# Metabolites in stomach tissue of uninfected mice lacking ornithine decarboxylase in the gastric epithelium

Ornithine decarboxylase (ODC) converts L-ornithine to putrescine, the first step in polyamine synthesis. Here Odc was deleted in gastric epithelial cells with a Foxa3-driven Cre and compared with floxed littermates that keep the enzyme. Both groups were male C57BL/6 mice that were not infected with Helicobacter pylori. Whole stomach tissue was profiled by untargeted HILIC LC-MS in positive mode.

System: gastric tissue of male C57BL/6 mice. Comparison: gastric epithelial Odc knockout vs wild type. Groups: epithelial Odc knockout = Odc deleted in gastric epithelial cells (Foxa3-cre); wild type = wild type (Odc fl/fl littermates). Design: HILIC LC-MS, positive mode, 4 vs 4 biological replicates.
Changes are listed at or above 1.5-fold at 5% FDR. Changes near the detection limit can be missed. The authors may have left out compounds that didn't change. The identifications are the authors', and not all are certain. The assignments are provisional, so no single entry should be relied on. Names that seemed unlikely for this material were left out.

Of 5 compounds compared, 3 were higher and 1 lower in “epithelial Odc knockout” than in “wild type”.

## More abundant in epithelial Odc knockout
{"Compound": "Arginine", "Factor": "14x", "Same direction in": "4/4"}
{"Compound": "Fructose 1,6-bisphosphate", "Factor": "2.9x", "Same direction in": "4/4"}
{"Compound": "UDP-N-acetylglucosamine", "Factor": "1.9x", "Same direction in": "4/4"}

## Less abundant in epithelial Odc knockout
{"Compound": "4-Acetamidobutanoic acid", "Factor": "14x", "Same direction in": "4/4"}

4-Acetamidobutanoate, which is formed when putrescine is broken down by the acetylation route, is lower in the knockout stomachs. The deposited table holds only a few features that the authors had already picked as differing between groups, and the names are putative matches by mass and fragmentation. Non-epithelial cells in the stomach still carry Odc, so the tissue-level readout dilutes the epithelial effect.